# Serum metabolites of mice fed a ketogenic diet versus standard chow, at the start of an alpelisib time course

Mice were fed either a ketogenic diet or standard chow, and serum was collected from tail blood at the 0 h point of a time course with the PI3Kα inhibitor alpelisib. The two diets differ in macronutrients and in phytochemical content. Chow contains a broad range of plant compounds, including soy soyasaponins, which gut microbes convert into inducers of the liver drug-metabolizing enzyme CYP3A11. The ketogenic diet largely lacks these compounds.

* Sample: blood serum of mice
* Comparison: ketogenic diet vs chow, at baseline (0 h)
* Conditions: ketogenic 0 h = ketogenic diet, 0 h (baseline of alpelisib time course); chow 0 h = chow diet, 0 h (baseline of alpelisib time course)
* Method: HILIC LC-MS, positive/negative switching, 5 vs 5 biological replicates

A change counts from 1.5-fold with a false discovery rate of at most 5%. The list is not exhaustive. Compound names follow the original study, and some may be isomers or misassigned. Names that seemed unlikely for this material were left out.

Of 157 compounds tested, 17 were higher and 16 lower in “ketogenic 0 h” than in “chow 0 h”.

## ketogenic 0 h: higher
Cresol sulfate: 68-fold, 5/5 agree; Alpelisib: 25-fold, 5/5 agree; 3-Hydroxy-3-methylglutaric acid (tentative): 6.4-fold, 5/5 agree; Acetoacetic acid: 6.1-fold, 5/5 agree; PE 18:0_22:6: 4.3-fold, 5/5 agree; Cholesterol sulfate: 3.8-fold, 5/5 agree; p-Cresol glucuronide: 3.7-fold, 5/5 agree; Methylhistidine: 2.7-fold, 5/5 agree; 2-Hydroxybutyric acid: 2.6-fold, 5/5 agree; LPE 18:2: 2.5-fold, 5/5 agree; Lauric acid: 2.4-fold, 5/5 agree; Pantothenic acid: 2.3-fold, 5/5 agree; 4-Hydroxyphenyllactic acid: 2.3-fold, 5/5 agree; 3-Hydroxybutyric acid: 1.9-fold, 5/5 agree; FA 20:2: 1.8-fold, 5/5 agree; Cystine: 1.6-fold, 5/5 agree; LPE 18:1: 1.6-fold, 5/5 agree.

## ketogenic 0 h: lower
Catechol sulfate: 24-fold, 5/5 agree; Phenylacetic acid: 11-fold, 5/5 agree; Hippuric acid: 8.5-fold, 5/5 agree; Hexanoylglycine: 4.5-fold, 5/5 agree; Hydrocinnamic acid: 3.9-fold, 5/5 agree; FA 20:5: 3.8-fold, 5/5 agree; FA 18:3: 3.1-fold, 5/5 agree; gamma-Glu-Gly: 2.9-fold, 5/5 agree; FA 16:1: 2.5-fold, 5/5 agree; FA 22:5: 1.9-fold, 5/5 agree; Aspartic acid: 1.8-fold, 5/5 agree; gamma-Glu-Leu: 1.8-fold, 5/5 agree.
Isoleucine: 1.7-fold, 5/5 agree; Valine: 1.6-fold, 5/5 agree; FA 22:6: 1.6-fold, 5/5 agree; Allantoin: 1.5-fold, 5/5 agree.

Alpelisib is already measurable at the 0 h draw and is much higher in ketogenic-fed mice, which fits slower drug clearance without chow phytochemicals. Plant-derived and microbial aromatic metabolites such as catechol sulfate, phenylacetic acid, hippuric acid and hydrocinnamic acid are lower on the ketogenic diet. Acetoacetic acid is higher. A purified high-carbohydrate diet, also low in phytochemicals, partly shares this pattern, so not all of the difference reflects macronutrients.